# Heads of glucose-refed male Drosophila melanogaster after 7 days on a high-sugar versus a cornmeal diet

Age-matched male flies were kept either on standard cornmeal food (about 5% sucrose) or on food with 30% sucrose for 7 days. Both groups were then fasted for 18–24 h and refed 400 mM glucose in agar for 1 h before their heads were collected. This shows how prolonged sugar intake alters the head metabolome in the fed state. Kynurenine is an intermediate of tryptophan breakdown that leads to kynurenic acid and, in insects, to eye pigments.

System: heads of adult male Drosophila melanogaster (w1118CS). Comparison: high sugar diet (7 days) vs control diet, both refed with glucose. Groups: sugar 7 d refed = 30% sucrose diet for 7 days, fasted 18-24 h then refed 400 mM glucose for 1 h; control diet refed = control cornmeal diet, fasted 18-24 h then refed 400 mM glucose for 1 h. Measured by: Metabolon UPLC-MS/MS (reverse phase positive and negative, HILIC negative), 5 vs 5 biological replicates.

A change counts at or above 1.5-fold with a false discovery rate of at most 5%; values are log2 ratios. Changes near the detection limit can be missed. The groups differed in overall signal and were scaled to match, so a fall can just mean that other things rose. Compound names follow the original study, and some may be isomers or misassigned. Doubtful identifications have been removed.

Of 273 compounds compared, 12 were higher and 24 lower in “sugar 7 d refed” than in “control diet refed”.

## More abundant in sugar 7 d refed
Maltotriose: +5.5; Sucrose: +3.2; 3-Methylhistidine: +3.0; Maltose: +2.6; gamma-Glu-Gln: +1.5; 2-Oxoglutaric acid: +1.5; Fructose: +1.3; DG 16:1_18:1: +0.9; 2-Methylcitric acid or Homocitric acid: +0.9; LPI 18:2: +0.7; Betaine: +0.7; LPG 18:2: +0.7.

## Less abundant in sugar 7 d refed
Kynurenic acid: -2.2; Uric acid: -1.7; Lanthionine: -1.7; 4-Pyridoxic acid: -1.5; 5'-Methylthioadenosine: -1.4; Pyridoxal: -1.4; Pyridoxamine: -1.2; Ornithine: -1.2; Kynurenine: -1.2; 3-Ureidopropionic acid: -1.1; Methyl phosphate: -1.1; Methionine sulfoxide: -1.1; PS 18:1_18:1: -1.0.
Threonine: -1.0; Cer 18:1;O2/16:0: -1.0; PC 18:1_18:1: -0.9; Cytidine: -0.9; gamma-Glu-His: -0.9; N-Acetylmethionine sulfoxide: -0.9; Valine: -0.8; Thioproline: -0.7; Histidine: -0.7; PE 18:1_18:1: -0.7; CAR 2:0: -0.6.

Sugars that come from food, including maltotriose, sucrose, maltose and fructose, are higher after the sugar diet. The vitamin B6 forms pyridoxal and pyridoxamine, and their breakdown product 4-pyridoxic acid, are lower. Kynurenine, kynurenic acid and uric acid are also lower.